== Phospholipids, sphingomyelins and triglycerides in serum of healthy adults ==

Serum from healthy adult volunteers served as the control group in a study of chronic hepatitis B infection. Lipids were extracted with isopropanol and measured by targeted liquid chromatography–mass spectrometry in positive ion mode. The panel covers phosphatidylcholines, phosphatidylethanolamines (including ether-linked and plasmalogen forms), lysophospholipids, sphingomyelins and triglycerides, quantified relative to internal standards.

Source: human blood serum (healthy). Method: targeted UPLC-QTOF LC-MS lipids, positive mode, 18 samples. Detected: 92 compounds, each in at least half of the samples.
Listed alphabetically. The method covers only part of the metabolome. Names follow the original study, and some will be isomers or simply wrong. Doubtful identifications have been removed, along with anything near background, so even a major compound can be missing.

• LPC 14:0
• LPC 16:1
• LPC 18:1	found in 14 of 18
• LPC 20:3
• LPC 20:4
• LPC 20:5
• LPC 22:6
• LPC O-16:1
• LPC O-18:1
• LPE 18:0
• PC 32:0
• PC 32:1	found in 15 of 18
• PC 32:2
• PC 34:3	found in 17 of 18
• PC 34:4
• PC 36:5	found in 15 of 18
• PC 36:6
• PC 38:2
• PC 38:7
• PC 40:4
• PC 40:5
• PC 40:6	found in 16 of 18
• PC 40:7
• PC 40:8
• PC O-34:1
• PC O-34:2
• PC O-34:3
• PC O-36:2
• PC O-36:3
• PC O-36:4
• PC O-36:5
• PC O-36:6
• PC O-38:4
• PC O-38:5
• PC O-38:6
• PC O-40:6
• PC O-42:6
• PE 34:2
• PE 36:4
• PE 38:4
• PE 38:6
• PE O-36:5
• PE O-38:5
• PE O-38:7
• SM 18:1;O2/14:0
• SM 18:1;O2/15:0
• SM 18:1;O2/16:1
• SM 18:1;O2/18:0	found in 13 of 18
• SM 18:1;O2/18:1
• SM 18:1;O2/18:2
• SM 18:1;O2/20:0
• SM 18:1;O2/20:1
• SM 18:1;O2/21:0
• SM 18:1;O2/23:0
• SM 18:1;O2/23:1
• SM 18:1;O2/25:0
• SM 18:1;O2/25:1
• TG 42:1
• TG 44:2
• TG 46:1	found in 14 of 18
• TG 46:2
• TG 46:3
• TG 48:3	found in 17 of 18
• TG 48:4
• TG 50:0	found in 15 of 18
• TG 50:4	found in 16 of 18
• TG 50:5
• TG 51:1
• TG 51:2
• TG 51:3
• TG 51:4
• TG 52:5	found in 10 of 18
• TG 52:6
• TG 54:1
• TG 54:6	found in 9 of 18
• TG 54:7
• TG 55:2
• TG 55:3
• TG 56:2
• TG 56:3
• TG 56:4
• TG 56:5
• TG 56:6	found in 14 of 18
• TG 56:7	found in 14 of 18
• TG 56:8	found in 17 of 18
• TG 58:10
• TG 58:3
• TG 58:4
• TG 58:5
• TG 58:8
• TG 60:2
• TG 60:3

Triglycerides span a wide range of total acyl chain lengths, from 42 to 60 carbons, and many carry polyunsaturated chains. Ether-linked phosphatidylcholines and phosphatidylethanolamines were detected alongside the diacyl forms.